**TG 18:0_38:7**

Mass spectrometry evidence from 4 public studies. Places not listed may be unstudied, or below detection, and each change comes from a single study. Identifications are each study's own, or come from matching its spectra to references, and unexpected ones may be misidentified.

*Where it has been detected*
* blood serum (Homo sapiens) — 1 study
* blood plasma (Homo sapiens) — 1 study
* breast cancer cell lines (Homo sapiens) — 1 study
* EO771 cells (Mus musculus) — 1 study

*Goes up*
* EDTA blood plasma of adults | 6 months after COVID-19 hospitalization vs healthy controls | 1.5× (n=28)
* mouse EO771 breast cancer cells | palmitoleic acid (5 µM, 2 days) vs DMSO | 7.3× (n=3)